# Trp-Gly

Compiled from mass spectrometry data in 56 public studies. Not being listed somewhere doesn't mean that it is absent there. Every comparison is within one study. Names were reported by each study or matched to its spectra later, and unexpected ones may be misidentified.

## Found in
  feces (Homo sapiens) — 7 studies
  feces (Mus musculus) — 4 studies
  cecal contents (Mus musculus) — 3 studies
  intestinal contents (Larimichthys crocea) — 2 studies
  liver (Mus musculus) — 2 studies
  colon contents (Mus musculus) — 2 studies
  intestinal contents (Acrossocheilus fasciatus) — 1 study
  whole body (Anopheles coluzzii with Plasmodium falciparum) — 1 study
  whole plant (Arabidopsis thaliana) — 1 study
  fruiting body (Auricularia heimuer) — 1 study
  cultured cells (Bacillus siamensis) — 1 study
  liver (Eleutheronema tetradactylum) — 1 study
  cultured cells (Escherichia coli) — 1 study
  feces (Felis catus) — 1 study
  cecal contents (Gallus gallus) — 1 study
  jejunal contents (Gallus gallus) — 1 study
  cultured cells (Hannaella zeae) — 1 study
  HEK293 cells (Homo sapiens) — 1 study
  blood plasma (Homo sapiens) — 1 study
  PC-3M cells (Homo sapiens) — 1 study
  skin (Homo sapiens) — 1 study
  leukocytes (Homo sapiens) — 1 study
  MCF-7 cells (Homo sapiens) — 1 study
  ISE6 cells (Ixodes scapularis) — 1 study
  ISE6 cells (Ixodes scapularis with Anaplasma phagocytophilum) — 1 study
  ISE6 cells (Ixodes scapularis with Borrelia burgdorferi) — 1 study
  ISE6 cells (Ixodes scapularis with Rickettsia buchneri) — 1 study
  intestinal contents (Micropterus salmoides) — 1 study
  tumor-associated macrophages (Mus musculus) — 1 study
  heart left ventricle (Mus musculus) — 1 study
  hepatocellular carcinoma (Mus musculus) — 1 study
  intestinal contents (Mus musculus) — 1 study
  gastrocnemius muscle (Mus musculus) — 1 study
  colonic contents (Mus musculus) — 1 study
  placenta (Mus musculus) — 1 study
  embryonic fibroblasts (Mus musculus) — 1 study
  quadriceps muscle (Mus musculus) — 1 study
  mycelium (Penicillium italicum) — 1 study
  leaf (Piper sarmentosum) — 1 study
  flower (Piper sarmentosum) — 1 study
  fruit (Piper sarmentosum) — 1 study
  stem (Piper sarmentosum) — 1 study
  cultured cells (Saccharomyces cerevisiae) — 1 study
  cultured cells (Staphylococcus aureus) — 1 study

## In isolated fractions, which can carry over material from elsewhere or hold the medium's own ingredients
  cultured cells, culture medium (Lacticaseibacillus rhamnosus) — 1 study
  leaf surface, surface exudates (Lactuca sativa with Escherichia coli) — 1 study
  cultured cells, culture medium (Limosilactobacillus fermentum) — 1 study
  cultured cells, culture medium (Pseudarthrobacter oxydans) — 1 study
  cultured cells, culture medium (Rhizopus microsporus) — 1 study

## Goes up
  LPS+OVA airway inflammation vs PBS control, females — caecal contents of juvenile BALB/c mice — 1.9-fold (n=5)
  Sphingomonas paucimobilis-conditioned vs uninoculated LB medium — LB broth culture supernatant for Sphingomonas paucimobilis — 1.6-fold (n=3)
  Pkm2 knockout (4-hydroxytamoxifen-induced Cre-ER) vs wild type — immortalized mouse embryonic fibroblasts (Pkm2 floxed, Cre-ER) — 3.1-fold (n=4)
  antibiotic treatment vs untreated — feces of female C57BL/6J mice — 4.3-fold (n=8)

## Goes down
  KMT9α siRNA knockdown vs control siRNA (72 h) — human PC-3M prostate cancer cells — 5.1-fold (n=6)
  acute wound edge day 1 vs unwounded skin — skin biopsies from the lower leg of older human adults — 3-fold (n=13)
  acute wound edge day 7 vs unwounded skin — skin biopsies from the lower leg of older human adults — 4.8-fold (n=13)
  chronic venous ulcer edge vs unwounded skin — skin biopsies from the lower leg of older human adults — 3.3-fold (n=9)